Kaempferol 3-O-glucoside-7-O-rhamnoside

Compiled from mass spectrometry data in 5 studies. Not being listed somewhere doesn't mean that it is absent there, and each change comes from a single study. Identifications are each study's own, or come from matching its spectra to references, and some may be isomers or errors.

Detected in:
  root (Arabidopsis thaliana)  2 studies
  rosette (Arabidopsis thaliana)  1 study
  flower (Arabidopsis thaliana)  1 study

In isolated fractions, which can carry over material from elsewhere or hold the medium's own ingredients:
  cell suspension culture, soluble fraction (Arabidopsis thaliana)  1 study

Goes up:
  roots of soil-grown Arabidopsis thaliana plants | rsl2 rsl4 double mutant vs wild type Col-0 | 2.6-fold (n=3)
  leaf rosettes of soil-grown Arabidopsis thaliana Columbia plants | high light vs control light, 24 h | 3.8-fold (n=3)
  leaf rosettes of soil-grown Arabidopsis thaliana Columbia plants | high light vs control light, 48 h | 6.6-fold (n=3)